## N-Acetyltyrosine

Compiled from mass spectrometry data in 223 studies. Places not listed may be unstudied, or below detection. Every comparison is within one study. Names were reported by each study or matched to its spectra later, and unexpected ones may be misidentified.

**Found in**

blood serum (Mus musculus)	29 studies
feces (Mus musculus)	26 studies
blood plasma (Homo sapiens)	20 studies
feces (Homo sapiens)	19 studies
blood serum (Homo sapiens)	13 studies
urine (Homo sapiens)	9 studies
cecal contents (Mus musculus)	8 studies
liver (Mus musculus)	6 studies
blood plasma (Mus musculus)	5 studies
blood serum (Rattus norvegicus)	5 studies
colon contents (Mus musculus)	4 studies
blood serum (Sus scrofa)	4 studies
feces (Bos taurus)	3 studies
cecal contents (Gallus gallus)	3 studies
saliva (Homo sapiens)	3 studies
intestinal contents (Mus musculus)	3 studies
cecal contents (Rattus norvegicus)	3 studies
feces (Rattus norvegicus)	3 studies
blood plasma (Bos taurus)	2 studies
blood serum (Bos taurus)	2 studies
colon (Mus musculus)	2 studies
gastrocnemius muscle (Mus musculus)	2 studies
brain (Mus musculus)	2 studies
intestinal contents (Acrossocheilus fasciatus)	1 study
salivary gland (Aedes aegypti)	1 study
leaf (Amaranthus caudatus)	1 study
leaf (Amaranthus cruentus)	1 study
leaf (Amaranthus hypochondriacus)	1 study
whole organism (Bombyx mori)	1 study
liver (Bos grunniens)	1 study
rectal contents (Bos taurus)	1 study
blood serum (Capra hircus)	1 study
feces (Cervus elaphus)	1 study
hindgut (Cyprinus carpio)	1 study
hindgut (Cyprinus carpio with Aeromonas hydrophila)	1 study
intestinal contents (Cyprinus carpio)	1 study
blood serum (Felis catus)	1 study
feces (Felis catus)	1 study
blood plasma (Gallus gallus)	1 study
blood plasma (Gallus gallus with Mycoplasma synoviae)	1 study
intestinal contents (Gallus gallus)	1 study
cecum (Gallus gallus)	1 study
subcutaneous adipose tissue (Gallus gallus domesticus)	1 study
HEK293 cells (Homo sapiens)	1 study
liver (Homo sapiens)	1 study
bronchoalveolar lavage fluid (Homo sapiens)	1 study
colostrum (Homo sapiens)	1 study
dried blood spot (Homo sapiens)	1 study
kidney (Homo sapiens)	1 study
sputum (Homo sapiens)	1 study
skin (Homo sapiens)	1 study
patient-derived xenograft tumor (Homo sapiens with Mus musculus)	1 study
breast tumor (Homo sapiens)	1 study
MCF-7 cells (Homo sapiens)	1 study
glioblastoma xenograft (Homo sapiens with Mus musculus)	1 study
synovial fluid (Homo sapiens)	1 study
ISE6 cells (Ixodes scapularis)	1 study
ISE6 cells (Ixodes scapularis with Anaplasma phagocytophilum)	1 study
ISE6 cells (Ixodes scapularis with Borrelia burgdorferi)	1 study
ISE6 cells (Ixodes scapularis with Rickettsia buchneri)	1 study
forewing (Lycorma delicatula)	1 study
seed (Medicago truncatula)	1 study
intestinal contents (Micropterus salmoides)	1 study
duodenal contents (Mus musculus)	1 study
jejunal contents (Mus musculus)	1 study
ileal contents (Mus musculus)	1 study
feces (Mus musculus with Romboutsia ilealis)	1 study
feces (Mus musculus with Chlamydia muridarum)	1 study
heart left ventricle (Mus musculus)	1 study
hepatocellular carcinoma (Mus musculus)	1 study
intestine (Mus musculus)	1 study
lung (Mus musculus)	1 study
colonic contents (Mus musculus)	1 study
gut contents (Mus musculus)	1 study
intestinal contents (Mus musculus with Escherichia coli)	1 study
skeletal muscle (Mus musculus)	1 study
placenta (Mus musculus)	1 study
fetal serum (Mus musculus)	1 study
cerebral cortex (Mus musculus)	1 study
embryonic fibroblasts (Mus musculus)	1 study
peritoneal macrophages (Mus musculus)	1 study
striatum (Mus musculus)	1 study
longissimus dorsi muscle (Oryctolagus cuniculus)	1 study
grain (Oryza sativa)	1 study
blood plasma (Ovis aries)	1 study
feces (Ovis aries)	1 study
feces (Panthera tigris altaica)	1 study
hemolymph (Plagiodera versicolora)	1 study
urine (Rattus norvegicus)	1 study
cultured cells (Saccharomyces cerevisiae)	1 study
intestinal contents (Siniperca chuatsi)	1 study
cervix (Sus scrofa)	1 study
colon contents (Sus scrofa)	1 study
heart (Sus scrofa)	1 study
feces (Taeniopygia guttata)	1 study
supragingival dental plaque (microbial community with Homo sapiens)	1 study

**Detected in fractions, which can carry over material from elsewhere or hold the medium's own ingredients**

cultured cells, culture medium (Enterococcus faecalis)	1 study
urine, extracellular vesicles (Homo sapiens)	1 study
gastric cancer organoids, culture medium (Homo sapiens)	1 study
Caco-2 cells, culture medium (Homo sapiens)	1 study
cultured cells, culture medium (Morganella morganii)	1 study
cultured cells, culture medium (Proteus mirabilis)	1 study
cultured cells, culture medium (Providencia stuartii)	1 study
cultured cells, culture medium (Staphylococcus aureus)	1 study
synthetic bacterial community culture, culture medium (microbial community)	1 study

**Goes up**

Parkinson's disease vs healthy controls, in fasting blood plasma of adults: 1.8× (n=50)
carbapenem-susceptible K. pneumoniae sepsis vs culture-negative sepsis, in serum of adult sepsis patients: 1.6× (n=15)
DSS-induced colitis vs healthy control, in colon tissue of male C57BL/6 mice: 2.2× (n=6)
alimentary small cell lymphoma vs healthy, in feces of pet cats: 2.1× (n=11)
antibiotic treatment vs untreated, in feces of female C57BL/6J mice: 2.9× (n=8)
Hi-MYC vs wild type, both on control diet, in dorsolateral prostate lobes of 24-week-old FVB mice: quantified only in Hi-MYC control diet (n=6)
Hi-MYC vs wild type, both on high-fat diet, in dorsolateral prostate lobes of 24-week-old FVB mice: quantified only in Hi-MYC high-fat diet (n=6)
chronic kidney disease vs healthy, in human urine: 2.7× (n=9)

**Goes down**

cholecystectomy vs sham operation, 6 weeks after surgery, in serum of C57BL/6 mice: 2× (n=6)
intratracheal LPS (8 h) vs saline, in serum of male C57BL/6 mice: 1.6× (n=5)
high-fat diet vs standard diet, NQO1 transgenic, in blood serum of adult male C57BL/6J mice: 1.5× (n=5)
royal jelly vs no supplement, both on ethanol diet, in feces of male C57BL/6J mice: 1.5× (n=6)
second vs first sampling time point (about 3 weeks later), in flash-frozen stool of human infants admitted to neonatal intensive care: 36× (n=16)
black rice varieties vs brown rice varieties, in mature unmilled grains of Asian rice (Oryza sativa) varieties: 1.7× (n=4)
high-fat diet vs control diet, in intestinal contents of largemouth bass (Micropterus salmoides): 2× (n=6)
cigarette smoke exposure vs none, 2 weeks, in urine of Sprague-Dawley rats: 1.9× (n=10)

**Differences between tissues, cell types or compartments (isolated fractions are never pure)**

colonic vs duodenal contents, control mice, in Mus musculus: 3.3× higher (n=6)